# Metabolites detected in definitive endoderm derived from wild-type human pluripotent stem cells

Wild-type human pluripotent stem cells were differentiated into definitive endoderm, the germ layer that gives rise to the gut lining, liver and pancreas. Polar metabolites were then extracted and profiled by HILIC LC-MS on an Orbitrap instrument against a library of standards. Endoderm is usually induced with high activin A in a medium different from the one used to maintain the stem cells.

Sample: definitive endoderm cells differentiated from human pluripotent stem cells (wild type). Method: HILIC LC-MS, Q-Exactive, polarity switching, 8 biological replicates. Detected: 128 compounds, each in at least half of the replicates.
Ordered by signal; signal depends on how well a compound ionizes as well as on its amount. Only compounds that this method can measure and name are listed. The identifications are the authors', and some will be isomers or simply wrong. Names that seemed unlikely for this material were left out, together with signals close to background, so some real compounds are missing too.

| rank | compound |
| --- | --- |
| 1 | Phosphocholine |
| 2 | Betaine |
| 3 | Creatine |
| 4 | Palmitic acid |
| 5 | Glutamic acid |
| 6 | Proline |
| 7 | Glutamine |
| 8 | Leucine |
| 9 | Isoleucine |
| 10 | Valine |
| 11 | Pantothenic acid |
| 12 | Arginine |
| 13 | Methionine |
| 14 | Lactic acid |
| 15 | Glutathione |
| 16 | Tyrosine |
| 17 | Malic acid |
| 18 | Nicotinamide |
| 19 | Aspartic acid |
| 20 | Tryptophan |
| 21 | N-Acetylaspartic acid |
| 22 | Phenylalanine |
| 23 | Lysine |
| 24 | AMP |
| 25 | Oleic acid |
| 26 | Hypoxanthine |
| 27 | 5'-Methylthioadenosine |
| 28 | Myristic acid |
| 29 | Deoxycarnitine |
| 30 | ADP |
| 31 | Pyroglutamic acid |
| 32 | N-Acetylserine |
| 33 | Threonine |
| 34 | Asparagine |
| 35 | Serine |
| 36 | N6,N6,N6-Trimethyllysine |
| 37 | NAD+ |
| 38 | Cystathionine |
| 39 | Palmitoleic acid |
| 40 | 3-Hydroxy-3-methylglutaric acid |
| 41 | Glutathione disulfide |
| 42 | myo-Inositol |
| 43 | UDP-N-acetylgalactosamine |
| 44 | Adenosine |
| 45 | Phosphoethanolamine |
| 46 | 2-Oxoglutaric acid |
| 47 | Guanine |
| 48 | Gluconic acid |
| 49 | ATP |
| 50 | Lauric acid |
| 51 | Glycine |
| 52 | Succinic acid |
| 53 | Pyruvic acid |
| 54 | UDP-glucuronic acid |
| 55 | Linoleic acid |
| 56 | S-Adenosylmethionine |
| 57 | Hydroxyproline |
| 58 | Creatinine |
| 59 | N-Acetylalanine |
| 60 | Methyl-2-oxovaleric acid |
| 61 | N-Acetylglutamic acid |
| 62 | UMP |
| 63 | UDP |
| 64 | GABA |
| 65 | CDP-choline |
| 66 | Ornithine |
| 67 | Phosphocreatine |
| 68 | N-Acetylmethionine |
| 69 | 4-Guanidinobutanoic acid |
| 70 | Argininosuccinic acid |
| 71 | Heptadecanoic acid |
| 72 | Caprylic acid |
| 73 | GMP |
| 74 | UDP-glucose |
| 75 | CMP |
| 76 | Citrulline |
| 77 | IMP |
| 78 | cis-Aconitic acid |
| 79 | N-Acetylasparagine |
| 80 | ADP-ribose |
| 81 | cAMP |
| 82 | CAR 2:0 |
| 83 | CAR 3:0 |
| 84 | 2-Aminoadipic acid |
| 85 | Arachidic acid |
| 86 | Carnitine |
| 87 | N-Acetylneuraminic acid |
| 88 | Glycerol 3-phosphate |
| 89 | Pterin |
| 90 | S-Adenosylhomocysteine |
| 91 | Coenzyme A |
| 92 | NADH |
| 93 | Erucic acid |
| 94 | NADP+ |
| 95 | Cytidine |
| 96 | Uridine |
| 97 | Inosine |
| 98 | GDP-glucose |
| 99 | Xanthine |
| 100 | Orotic acid |
| 101 | Hypotaurine |
| 102 | Thiamine pyrophosphate |
| 103 | Ophthalmic acid |
| 104 | Taurine |
| 105 | NADPH |
| 106 | Pyridoxal |
| 107 | dTMP |
| 108 | Nervonic acid |
| 109 | Uracil |
| 110 | Acetyl-CoA |
| 111 | Dihydroxyacetone phosphate |
| 112 | Glucuronic acid |
| 113 | Adenylosuccinic acid |
| 114 | gamma-Glu-Cys |
| 115 | Glucosamine 6-phosphate |
| 116 | dAMP |
| 117 | Guanosine |
| 118 | Phosphoserine |
| 119 | Galactitol |
| 120 | FAD |
| 121 | NMN |
| 122 | Deoxyuridine |
| 123 | dATP |
| 124 | Biotin |
| 125 | dCDP |
| 126 | Xanthosine 5'-monophosphate |
| 127 | Allantoin |
| 128 | Erythritol |

Phosphocholine, betaine and creatine are among the strongest signals, followed by glutamate, proline and the branched-chain amino acids. Ranks reflect ionization efficiency as well as amount, so they are only a rough guide when comparing different compounds. The eight profiles are repeat measurements of four biological replicates.